Galactopinitol B

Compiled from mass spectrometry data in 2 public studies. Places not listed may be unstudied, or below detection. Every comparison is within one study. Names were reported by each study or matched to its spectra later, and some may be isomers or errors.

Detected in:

  seed (Glycine max)	1 study
  root (Prunus mume with Prunus persica)	1 study
  root (Prunus mume)	1 study

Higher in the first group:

  seeds of Glycine max at late maturity (100 days); high-protein low-oil substitution line vs Suinong14: 17-fold (n=6)

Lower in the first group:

  root graft interface of Prunus mume 'Longyan' grafted plants; Prunus mume rootstock vs Prunus persica rootstock: 4.8-fold (n=6)
  roots of Glycine max plants at 85 days; high-protein low-oil substitution line vs Suinong14: 2.2-fold (n=6)